## Pre-treatment serum lipidome of breast cancer patients who did not reach pathologic complete response

This profile covers serum collected before neoadjuvant chemotherapy from breast cancer patients in a multicentre trial who, at surgery, still had residual tumour, meaning they did not achieve a pathologic complete response. Treatment was anthracycline/cyclophosphamide followed by a taxane, with or without capecitabine, plus trastuzumab for HER2-positive disease. Lipids were measured by liquid chromatography–mass spectrometry in positive ion mode.

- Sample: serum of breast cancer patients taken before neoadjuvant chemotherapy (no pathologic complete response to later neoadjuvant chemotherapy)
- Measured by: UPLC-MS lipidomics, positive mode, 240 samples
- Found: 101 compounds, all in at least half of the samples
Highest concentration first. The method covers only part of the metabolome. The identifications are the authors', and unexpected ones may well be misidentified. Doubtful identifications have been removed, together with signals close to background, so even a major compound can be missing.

1. TG 16:0_18:1_18:2
2. PC 34:2
3. TG 16:0_18:1_18:1
4. PC 36:2
5. PC 36:4
6. PC 34:1
7. TG 16:1_18:1_18:2 or TG 16:0_18:2_18:2
8. PC 38:4
9. TG 16:0_16:0_18:1
10. TG 14:0_18:1_18:1 or TG 16:0_16:1_18:1
11. TG 50:3
12. PC O-36:5 or PE O-39:5
13. PC 36:3
14. SM 18:1;O2/16:0
15. PC 38:6
16. TG 14:0_16:0_18:1
17. TG 18:1_18:1_18:2
18. SM 18:1;O2/24:1
19. TG 18:1_18:1_18:1
20. PC O-34:3 or PE O-37:3
21. PC 36:1
22. PC 35:2
23. TG 16:0_18:0_18:1
24. TG 48:2
25. PC 38:3
26. LPC 18:2
27. TG 16:0_18:1_20:1 or TG 18:0_18:1_18:1
28. SM 18:1;O2/22:0
29. PC 38:5
30. LPC 18:0
31. PC 33:1 or PE 36:1
32. PC O-34:1 or PE O-37:1
33. TG 54:5
34. PC 33:2 or PE 36:2
35. SM 18:1;O2/18:0
36. PC 40:6
37. LPC 18:1
38. SM 18:1;O2/22:1
39. TG 46:1
40. TG 51:2
41. SM 18:1;O2/20:0
42. PC 32:1
43. PC 36:5
44. SM 18:1;O2/24:0
45. TG 56:6
46. TG 52:5
47. SM 18:1;O2/16:1
48. TG 14:0_16:0_18:0
49. TG 56:7
50. TG 51:3
51. TG 54:6
52. SM 18:1;O2/23:0
53. TG 48:3
54. PC 32:0
55. TG 50:4
56. TG 49:1
57. SM 18:1;O2/14:0
58. SM 18:1;O2/23:1
59. TG 14:0_16:0_16:0 or TG 12:0_16:0_18:0
60. TG 44:0
61. TG 56:5
62. TG 49:2
63. TG 46:2
64. TG 16:0_16:0_18:0
65. PE 38:4 or PC 35:4
66. TG 53:3
67. SM 18:1;O2/18:1
68. LPC 20:4
69. PE 40:6
70. SM 18:1;O2/21:0
71. PC O-34:2
72. TG 44:1
73. PC O-32:0
74. TG 17:0_18:1_18:1
75. TG 54:1
76. PC O-36:3
77. TG 47:1
78. PC 32:2
79. TG 17:1_18:1_18:2
80. PC 38:2
81. TG 42:0
82. TG 47:0
83. TG 54:7
84. TG 49:0
85. LPC 16:1
86. TG 18:1_18:1_20:1
87. TG 51:4
88. PC 40:7
89. PC O-38:5
90. TG 44:2
91. LPC 14:0
92. TG 16:0_18:0_18:0
93. TG 52:6
94. TG 45:0
95. TG 42:1
96. PC 40:5
97. TG 49:3
98. LPC O-16:0
99. TG 50:5
100. TG 58:6
101. PC O-40:4

Palmitoyl-oleoyl-linoleoyl triacylglycerol (TG 16:0_18:1_18:2) heads the list, with PC 34:2 and TG 16:0_18:1_18:1 next. Sphingomyelins such as SM 18:1;O2/16:0 and SM 18:1;O2/24:1 also rank among the more abundant species. These were nonfasting samples, so triacylglycerols in particular can vary with the timing of the last meal.